**Polar metabolites in serum of healthy adults measured by HILIC LC-MS in positive mode**

Serum was taken in the morning from healthy adults who served as controls in a study of osteoarticular tuberculosis, a form of tuberculosis affecting bones and joints, alongside patients with rheumatoid arthritis or ankylosing spondylitis. Proteins were precipitated with acetonitrile, and the extract was separated by hydrophilic interaction chromatography, which retains small polar molecules such as amino acids, carnitine and short acylcarnitines.

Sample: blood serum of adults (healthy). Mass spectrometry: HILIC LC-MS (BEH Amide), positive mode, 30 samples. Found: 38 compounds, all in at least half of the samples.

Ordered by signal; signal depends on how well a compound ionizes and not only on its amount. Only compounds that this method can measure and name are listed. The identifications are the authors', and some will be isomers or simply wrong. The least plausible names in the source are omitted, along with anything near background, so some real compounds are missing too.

| Rank | Molecule |
| --- | --- |
| 1 | Carnitine |
| 2 | CAR 2:0 |
| 3 | Betaine |
| 4 | Creatinine |
| 5 | Arginine |
| 6 | Glutamine |
| 7 | Lysine |
| 8 | Histidine |
| 9 | Phenylalanine |
| 10 | Leucine |
| 11 | Tryptophan |
| 12 | Creatine |
| 13 | CAR 3:0 |
| 14 | CAR 10:1 |
| 15 | CAR 10:0 |
| 16 | Proline |
| 17 | Ornithine |
| 18 | CAR 8:0 |
| 19 | Alanine |
| 20 | Citrulline |
| 21 | CAR 4:0 |
| 22 | CAR 14:2 |
| 23 | CAR 14:1 |
| 24 | Glutamic acid |
| 25 | CAR 12:1 |
| 26 | CAR 16:0 |
| 27 | CAR 5:0 |
| 28 | Methionine |
| 29 | CAR 12:0 |
| 30 | Tyrosine |
| 31 | CAR 6:0 |
| 32 | Asparagine |
| 33 | Serine |
| 34 | CAR 14:0 |
| 35 | CAR 18:0 |
| 36 | 4-Hydroxyproline |
| 37 | Aspartic acid |
| 38 | Glycine |

Free carnitine and acetylcarnitine give the strongest signals, followed by betaine and creatinine, and acylcarnitines with chains from 2 to 18 carbons are detected alongside most proteinogenic amino acids and the urea-cycle intermediates ornithine and citrulline. These are electrospray intensities, so a compound's rank also reflects how readily it ionizes, which is why small, poorly ionizing amino acids such as glycine sit near the bottom.